## Membrane lipids of cultured Escherichia coli Nissle 1917 (negative-mode LC-MS/MS)

Cells of the probiotic strain Escherichia coli Nissle 1917 were disrupted by sonication, and membranes were pelleted by ultracentrifugation. Lipids were extracted with methyl tert-butyl ether and methanol and measured by targeted MRM mass spectrometry in negative ion mode. The strain was included as a non-Fusobacterium comparison in a study of a Fusobacterium-targeting peptide. Lipid identities are assigned from retention time and ion transitions, not confirmed with standards.

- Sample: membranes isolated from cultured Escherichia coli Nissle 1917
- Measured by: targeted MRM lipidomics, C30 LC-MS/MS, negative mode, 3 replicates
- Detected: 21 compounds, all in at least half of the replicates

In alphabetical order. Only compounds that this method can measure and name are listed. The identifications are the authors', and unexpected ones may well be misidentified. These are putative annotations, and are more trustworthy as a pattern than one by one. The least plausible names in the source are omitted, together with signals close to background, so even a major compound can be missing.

- FA 14:1
- FA 16:1
- FA 17:1
- FA 18:1
- Heptadecanoic acid
- LPG 15:0
- LPG 16:1
- LPG 17:0
- LPG 18:1
- Myristic acid
- PA 16:0_16:1
- Palmitic acid
- PE 14:0_16:0
- PE 16:0_16:1
- PE 16:0_18:1
- PE 16:1_16:1
- PE 17:1_18:1
- PE 18:1_18:1
- Pentadecanoic acid
- PG 14:0_16:0
- Stearic acid

Phosphatidylethanolamines, mostly with 16:0, 16:1 and 18:1 chains, are the most numerous phospholipids listed, alongside phosphatidylglycerol, lyso-phosphatidylglycerol and phosphatidic acid, which fits the known make-up of E. coli membranes. Species annotated with 17:1 chains, such as FA 17:1 and PE 17:1_18:1, have the same composition as the cyclopropane fatty acid that E. coli makes, and this method cannot tell them apart.